Polar metabolites in feces of male C57BL/6J mice on a standard chow diet (HILIC, negative ion mode)

Male C57BL/6J mice were kept on normal chow and plain tap water for eight weeks, and their freshly passed feces were snap-frozen and extracted with cold methanol, acetonitrile and water. The extracts were separated by hydrophilic interaction chromatography and read by mass spectrometry in negative ion mode, which favours acids, sulfates and sugars. These mice are the control arm of a study on how a high-salt diet alters the gut microbiota and its metabolites.

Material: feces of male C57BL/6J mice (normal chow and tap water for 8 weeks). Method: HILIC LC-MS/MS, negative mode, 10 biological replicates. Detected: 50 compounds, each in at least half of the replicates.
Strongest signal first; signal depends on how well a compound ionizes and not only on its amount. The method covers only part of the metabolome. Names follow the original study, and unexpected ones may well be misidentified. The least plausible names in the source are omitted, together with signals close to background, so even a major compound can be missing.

rank	compound
1	Cholesterol sulfate
2	Ketoleucine
3	Palmitic acid
4	Deoxycholic acid
5	Pentadecanoic acid
6	Arachidonic acid
7	Docosahexaenoic acid
8	3-(3-Hydroxyphenyl)propanoic acid
9	Deoxyinosine
10	Hydroxyisocaproic acid
11	Lithocholic acid
12	Myristic acid
13	Hydrocinnamic acid
14	FA 20:1
15	FA 20:2
16	Isobutyric acid
17	Phenylpyruvic acid
18	Succinic acid
19	Azelaic acid
20	Lactic acid
21	3-Hydroxy-3-methylglutaric acid
22	Fucose
23	N-Acetylglutamic acid
24	Indoxyl sulfate
25	Muramic acid
26	Mannose
27	Maltose
28	Glucose
29	Indolelactic acid
30	Tryptophan
31	Malic acid
32	Aspartic acid
33	4-Hydroxycinnamic acid
34	2-Hydroxy-3-methylbutyric acid
35	Suberic acid
36	Phe-Pro
37	Galacturonic acid
38	Kynurenic acid
39	Uric acid
40	Serine
41	3-Hydroxybutyric acid
42	p-Cresol
43	2-Hydroxybutyric acid
44	Xanthosine
45	Allantoin
46	N-Acetylaspartic acid
47	Hippuric acid
48	Isovalerylglycine
49	Valine
50	Isobutyrylglycine

Bile acids modified by gut bacteria, such as deoxycholic and lithocholic acid, appear alongside bacterial products like muramic acid from cell-wall peptidoglycan, indoxyl sulfate and phenylpropanoid acids such as 3-(3-hydroxyphenyl)propanoic and hydrocinnamic acid. Free fucose, a sugar that gut bacteria release from host and dietary glycans, is detected. Signal in an untargeted survey also depends on how readily each compound ionizes, so ranks are not direct amounts.